Title: 5-Methyl-2'-deoxycytidine

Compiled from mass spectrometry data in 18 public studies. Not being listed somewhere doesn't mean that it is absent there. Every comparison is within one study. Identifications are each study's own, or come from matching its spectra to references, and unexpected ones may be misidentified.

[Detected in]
  blood serum (Mus musculus) — 7 studies
  cecal contents (Mus musculus) — 2 studies
  blood plasma (Mus musculus) — 2 studies
  liver (Mus musculus) — 2 studies
  taproot (Beta vulgaris) — 1 study
  AGS cells (Homo sapiens with Helicobacter pylori) — 1 study
  AGS cells (Homo sapiens with Helicobacter pylori with Latilactobacillus sakei) — 1 study
  AGS cells (Homo sapiens) — 1 study
  gastrocnemius muscle (Mus musculus) — 1 study
  skeletal muscle (Mus musculus) — 1 study
  fetal serum (Mus musculus) — 1 study
  quadriceps muscle (Mus musculus) — 1 study
  heart (Mus musculus) — 1 study
  feces (Mus musculus) — 1 study
  blood serum (Rattus norvegicus) — 1 study
  blood serum (Sus scrofa) — 1 study

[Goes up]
  Charles River (hyperparasitemia-susceptible) vs Jackson (resistant) vendor mice, in cecal content of 7-week-old female C57BL/6 mice: 1.8-fold (n=6)
  antibiotic treatment vs untreated, in feces of female C57BL/6J mice: 11-fold (n=8)
  ErbB2 knock-in plus ERRα knockout vs wild type, in hearts of 15-week-old male FVB mice: 1.5-fold (n=8)
  120 d storage at 12 °C vs at harvest, in taproots of greenhouse-grown sugarbeet (Beta vulgaris) plants: 2.5-fold (n=6)